Title: Small molecules in resting urine of young male wildland firefighters

Urine was collected from young male wildland firefighters at rest, before a strenuous training hike, and analysed by gas chromatography-mass spectrometry after chemical derivatization. Samples were treated with urease before extraction, so urea, normally the dominant urinary solute, is largely removed.

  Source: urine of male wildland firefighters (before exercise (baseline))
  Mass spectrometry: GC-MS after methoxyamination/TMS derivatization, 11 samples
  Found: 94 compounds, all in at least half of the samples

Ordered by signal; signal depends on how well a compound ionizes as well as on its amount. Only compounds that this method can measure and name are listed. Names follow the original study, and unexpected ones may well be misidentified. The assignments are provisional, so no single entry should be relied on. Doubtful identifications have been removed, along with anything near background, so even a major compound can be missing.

Phosphate; Hippuric acid; Erythritol; Creatinine; Citric acid; Glycine; Threonic acid; Taurine; Glucose; Pyroglutamic acid; Pseudouridine; Sulfate; Mannitol; Glucuronic acid; Fructose; Ribitol.
Quinic acid; Serine; Threitol; Uric acid; 2,3-Dihydroxybutyric acid; Ethanolamine; 3-Hydroxyhippuric acid; Levoglucosan; scyllo-Inositol; myo-Inositol; Alanine; Gluconic acid; 3-(3-Hydroxyphenyl)-3-hydroxypropanoic acid; Tyrosine; Malonic acid; Xylose.
2,4-Dihydroxybutanoic acid; Glycolic acid; Galactitol; Glucosylglycerol; p-Cresol; Aconitic acid; Galactose; beta-Alanine; Ribose; Xylitol; Threonine; Sucrose; 3-Aminoisobutyric acid; Phenylalanine; N-Acetylneuraminic acid; Arabitol.
Lactic acid; 3,4-Dihydroxybutyric acid; 3-Hydroxyisovaleric acid; Carbonate; 4-Hydroxyphenylacetic acid; Glycerol 3-phosphate; Ribonic acid (tentative); Thymine; N-Acetylmannosamine; 7-Methylxanthine; Uracil; Stearic acid; 3-Hydroxyisobutyric acid; 3-Methoxycatechol; Galactonic acid; Glucaric acid.
Cysteine; 3-Hydroxyphenylacetic acid; Oxalic acid; Valine; Kynurenic acid; Catechol; 3-Hydroxy-3-methylglutaric acid; 2-Methyl-3-hydroxybutyric acid; Pantothenic acid; 2-Hydroxyglutaric acid; Citramalic acid; 2-Oxoglutaric acid; 2,3-Dihydroxy-2-methylpropanoic acid; 4-Hydroxybutyric acid; Isomaltose; Glyceric acid.
Pyruvic acid; 3-Hydroxy-2-ethylpropionic acid; 3-Methylglutaric acid; Maltose; 2,5-Furandicarboxylic acid; Tartaric acid; Palmitic acid; N2,N2-Dimethylguanosine; 2-Hydroxy-3-methylbutyric acid; Hypoxanthine; Inosine; 5-Hydroxypentanoic acid; Glutamic acid; Fumaric acid.

Inorganic phosphate, hippuric acid, erythritol, creatinine, citric acid and glycine lead the list. Several diet-derived compounds such as quinic acid, levoglucosan, hippuric acid and sugar alcohols appear, so part of the profile reflects recent food and microbial metabolism and not only host metabolism.